Blackcurrant berries (Ribes nigrum cv. Narve Viking) ripened outdoors versus in a phytotron at 18 °C under natural long days

Potted blackcurrant plants ripened their fruit either outdoors under ambient summer conditions at about 60°N or in a phytotron. The phytotron plants were held at a constant 18 °C under natural long days for the final three weeks of maturation. Ripe berries were freeze-dried, extracted in acidified methanol and profiled by untargeted reversed-phase LC-MS in positive ion mode. The outdoor plants differ from the phytotron plants in more than temperature: they experienced fluctuating temperatures and full sunlight not filtered by a glass cover.

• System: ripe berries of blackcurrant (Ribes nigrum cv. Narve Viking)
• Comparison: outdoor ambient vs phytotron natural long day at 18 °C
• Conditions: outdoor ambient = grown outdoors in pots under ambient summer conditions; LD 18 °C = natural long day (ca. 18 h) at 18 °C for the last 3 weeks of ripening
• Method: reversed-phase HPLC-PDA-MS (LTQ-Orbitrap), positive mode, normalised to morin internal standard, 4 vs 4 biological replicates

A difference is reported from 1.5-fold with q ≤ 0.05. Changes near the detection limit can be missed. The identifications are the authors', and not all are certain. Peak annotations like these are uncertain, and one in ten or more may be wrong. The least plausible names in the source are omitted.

Of 33 compounds compared, 8 were higher and none lower in “outdoor ambient” than in “LD 18 °C”.

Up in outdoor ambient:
metabolite	fold change	same direction in	q
Petunidin 3-glucoside	2.7-fold	4/4	9e-06
Delphinidin 3-(6-p-coumaroyl)glucoside	2.6-fold	4/4	8e-06
Cyanidin coumaroyl glucoside	2.4-fold	4/4	7e-06
Myricetin	2.2-fold	4/4	2e-05
Kaempferol	2-fold	4/4	0.0004
Gallic acid	2-fold	4/4	2e-05
Petunidin 3-rutinoside	1.6-fold	4/4	0.0006
Quercetin	1.5-fold	4/4	0.001

The compounds higher in the outdoor berries are almost all flavonoids. They include anthocyanins such as petunidin 3-glucoside and coumaroylated delphinidin and cyanidin glucosides, and the flavonol aglycones myricetin, kaempferol and quercetin. Light quality, including ultraviolet blocked by glass, may contribute as much as temperature, so the difference cannot be attributed to a single factor.